# PS 38:2

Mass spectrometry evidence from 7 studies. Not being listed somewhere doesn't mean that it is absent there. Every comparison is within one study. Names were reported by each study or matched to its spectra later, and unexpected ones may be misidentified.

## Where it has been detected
• foreskin fibroblasts (Homo sapiens): 1 study
• heart left ventricle (Homo sapiens): 1 study
• esophageal squamous cell carcinoma cells (Homo sapiens): 1 study
• heart (Mus musculus): 1 study
• cerebral cortex (Mus musculus): 1 study
• ovary (Mytilus edulis): 1 study
• testis (Mytilus edulis): 1 study
• fruit pericarp (Solanum lycopersicum): 1 study
• leaf (Solanum lycopersicum): 1 study

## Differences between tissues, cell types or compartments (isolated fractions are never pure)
• ovary vs testis, in Mytilus edulis: 4.9-fold lower (n=43)